# Metabolites in non-tumor pancreas resected from human pancreatic cancer patients [1-215 of 646]

Pancreatic tissue away from the tumour was collected at surgery from patients with pancreatic ductal adenocarcinoma and profiled by untargeted liquid chromatography–mass spectrometry. Normal pancreas is mostly acinar tissue that makes digestive enzymes, including lipases, and the tissue also holds blood and drugs given around the time of surgery.

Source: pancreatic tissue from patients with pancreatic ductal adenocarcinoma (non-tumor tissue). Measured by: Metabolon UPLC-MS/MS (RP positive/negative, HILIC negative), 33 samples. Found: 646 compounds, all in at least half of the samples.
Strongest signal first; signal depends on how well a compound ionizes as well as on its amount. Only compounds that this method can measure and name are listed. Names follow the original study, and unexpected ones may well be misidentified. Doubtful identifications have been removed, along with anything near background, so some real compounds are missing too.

* Lactic acid
* Oleic acid or Vaccenic acid
* Palmitic acid
* MG 18:1
* Linoleic acid
* Stearic acid
* Arachidonic acid
* Threonic acid
* Succinic acid
* MG 18:2
* Glutamic acid
* myo-Inositol
* Glyceric acid
* Proline
* Palmitoleic acid
* Glucose
* Myristic acid
* Fumaric acid
* MG 16:0
* MG 16:1 (tentative)
* Choline
* Creatine
* Malic acid
* 3-Hydroxybutyric acid
* PC 16:0_18:2
* CAR 2:0
* Glutamine
* Alanine
* Glycerophosphocholine
* MG 14:0
* Betaine
* Phosphocholine
* PC 16:0_18:1
* Docosahexaenoic acid
* Leucine
* Erythronic acid (tentative)
* Phosphoethanolamine
* Arginine
* 2-Hydroxybutyric acid or 2-Hydroxyisobutyric acid
* FA 20:1
* Carnitine
* Taurine
* Lauric acid
* FA 22:4
* FA 22:5
* Lysine
* Uracil
* Phenylalanine
* FA 20:3
* LPE 16:0
* Inosine
* Mannonic acid (tentative)
* Valine
* Isoleucine
* LPE P-18:1 (tentative)
* LPC 16:0
* Glycine
* PC 16:0_20:4
* Phosphate
* Aspartic acid
* Adenosine
* Glycerophosphoethanolamine
* FA 18:3
* Threonine
* SM 34:1;O2
* LPE 18:0
* LPE P-16:0 (tentative)
* Thioproline
* EPA
* Pentadecanoic acid
* LPS 18:0 (tentative)
* Heptadecanoic acid
* Guanidoacetic acid
* Hypoxanthine
* Gulonic acid (tentative)
* Serine
* AMP
* Uridine
* Creatinine
* Deoxycarnitine
* Tyrosine
* Citric acid
* LPC 18:0
* Methionine
* Pyroglutamic acid
* N-Acetylaspartic acid
* Nicotinamide
* FA 17:1
* Asparagine
* Maltose
* 2-Oxoglutaric acid
* PC 16:0_16:0
* PC 18:0_20:4
* MG 20:4
* Ornithine
* 2-Hydroxyglutaric acid
* Sulfate (tentative)
* gamma-Glu-Gln
* FA 14:1
* 2-Hydroxy-3-methylbutyric acid
* PC 16:0_20:3 (tentative)
* PC 18:1_18:2 (tentative)
* Arabonic acid or Xylonic acid
* PC 18:0_18:1
* LPE 18:1
* LPE P-18:0 (tentative)
* Arachidic acid
* PC 16:0_16:1 (tentative)
* Glycerol
* CAR 4:0
* UDP-N-acetylglucosamine or UDP-N-acetylgalactosamine
* N-Acetylalanine
* MG 14:1
* LPE 18:0 (tentative)
* Xanthine
* PE P-16:0/20:4 (tentative)
* beta-Citrylglutamic acid
* Pyruvic acid
* MG 18:3
* CAR 4:0;OH
* Ribonic acid
* CAR 16:0
* Uric acid
* Spermidine
* CAR 18:1
* Ribulonic acid or Xylulonic acid or Lyxonic acid (tentative)
* Histamine
* Mannitol or Sorbitol
* alpha-Tocopherol
* LPC 18:1
* FA 19:1
* PS 18:0_18:1
* Methyl phosphate
* LPI 18:0
* Aconitic acid
* SM 18:1;O2/24:1 or SM 18:2;O2/24:0 (tentative)
* Histidine
* CAR 3:0
* Citrulline
* Mead acid
* Capric acid
* 2-Aminobutyric acid
* Glycerol 3-phosphate
* MG 17:1 (tentative)
* 2,3-Dihydroxybutyric acid
* Guanosine
* 5-Aminovaleric acid betaine
* Hydroxyproline
* SM 18:1;O2/18:0
* PI 18:0_20:4
* MG 20:3
* Urea
* Tryptophan
* FA 22:1
* Stachydrine
* Glycocholic acid
* 3-Hydroxy-3-methylglutaric acid
* Ethylmalonic acid
* PS 18:0_18:2
* PE P-18:0/20:4 (tentative)
* PC 16:0_22:6
* Oxalic acid
* UMP
* Methylmalonic acid
* Cysteine-glutathione disulfide
* NAD+
* Mannose
* CAR 18:0
* PE 18:0_20:4
* 3-Phosphoglyceric acid
* Maleic acid
* Glycerophosphoinositol (tentative)
* Cysteine
* GMP
* Cholesterol
* gamma-Glu-Glu
* FA 16:2
* Glycochenodeoxycholic acid
* Pantothenic acid
* N-Acetylneuraminic acid
* SM 38:1;O2 (tentative)
* PC P-16:0/20:4 (tentative)
* Guanine
* LPE 18:2 (tentative)
* LPC 16:0 (tentative)
* LPC 18:2
* SM 18:1;O2/22:0 (tentative)
* FA 12:1
* Taurocholic acid
* SM 18:2;O2/16:0 or SM 18:1;O2/16:1 (tentative)
* Ascorbic acid
* Orotic acid
* MG 15:0
* Glycerophosphoglycerol
* Pyroglutamine (tentative)
* PC 16:1_18:2 (tentative)
* CAR 16:1 (tentative)
* Gluconic acid
* LPI 16:0 (tentative)
* SM 18:1;O2/14:0 or SM 16:1;O2/16:0 (tentative)
* PS 18:0_20:4
* 3-Hydroxyisovaleric acid
* MG 22:6
* p-Cresol sulfate
* 1,5-Anhydroglucitol
* Fructose
* SM 18:0;O2/16:0 (tentative)
* 2'-CMP or 3'-CMP
* PC 14:0_16:0
* Dehydroascorbic acid
* CAR 14:0
* SM 42:3;O2 (tentative)
* PC 18:2_18:2
* Nonadecanoic acid
* 2,4-Dihydroxybutanoic acid

Lactate, free fatty acids and monoacylglycerols rank near the top. Fatty acids and monoacylglycerols can be released after resection by the lipase-rich acinar tissue. Anaesthetic and perioperative drugs such as rocuronium and lidocaine were detected and come from the patients' treatment.